Serum acylcarnitines in immune-tolerant chronic hepatitis B compared with healthy people

Serum from treatment-naive people with chronic hepatitis B in the immune-tolerant phase was compared with serum from healthy controls using a targeted acylcarnitine panel. Patients in this phase carry HBeAg and high viral loads but have normal alanine aminotransferase, meaning the virus replicates with little liver inflammation. Acylcarnitines are fatty acids bound to carnitine so they can enter mitochondria for beta-oxidation, and their serum levels reflect fatty acid and amino acid catabolism.

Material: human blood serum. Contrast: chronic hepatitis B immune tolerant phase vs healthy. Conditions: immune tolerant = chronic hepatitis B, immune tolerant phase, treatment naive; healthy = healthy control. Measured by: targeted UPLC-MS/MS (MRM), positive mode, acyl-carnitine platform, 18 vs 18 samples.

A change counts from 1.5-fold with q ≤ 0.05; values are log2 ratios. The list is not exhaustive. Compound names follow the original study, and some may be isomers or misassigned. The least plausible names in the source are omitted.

Of 16 compounds compared, none was higher and 1 lower in “immune tolerant” than in “healthy”.

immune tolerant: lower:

| compound | log2 fold change | replicates agreeing |
| --- | --- | --- |
| Nonanoylcarnitine | -1.7 | 18/18 |

Nonanoylcarnitine, a medium-chain acylcarnitine with an odd number of carbons, is lower. Odd-chain acylcarnitines come from odd-chain fatty acids, partly of dietary origin, so this change should be read cautiously.